## Targeted metabolites in dissolved organic matter of surface seawater 1 km offshore of Florida Keys coral reefs

Surface seawater was collected about 1 km offshore of two coral reefs in the southern Florida Keys, as an off-reef reference for water processed by reef sponges. The water was filtered through 0.2 µm filters, and dissolved organic matter was concentrated by PPL solid-phase extraction. Compounds in a targeted panel were quantified against authentic standards by positive-mode LC-MS/MS, with values for well-extracted compounds corrected for extraction efficiency.

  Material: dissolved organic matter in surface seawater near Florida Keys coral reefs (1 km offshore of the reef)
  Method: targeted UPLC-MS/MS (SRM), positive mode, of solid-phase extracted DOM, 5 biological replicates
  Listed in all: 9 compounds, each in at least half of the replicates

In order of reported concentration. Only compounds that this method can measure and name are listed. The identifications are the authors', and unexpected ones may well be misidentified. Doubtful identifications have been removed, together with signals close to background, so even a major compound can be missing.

Choline; Hydroxyproline; 6-Hydroxymelatonin; 4-Amino-5-aminomethyl-2-methylpyrimidine; Adenosine; 4-Aminobenzoic acid; N-Acetylmuramic acid; Dethiobiotin; Xanthine.

Choline and hydroxyproline are the two most abundant compounds in this panel. Hydroxyproline is a modified amino acid typical of collagen and of plant and algal cell-wall proteins. Because only targeted compounds were measured, these rows describe a small, predefined part of the dissolved organic pool.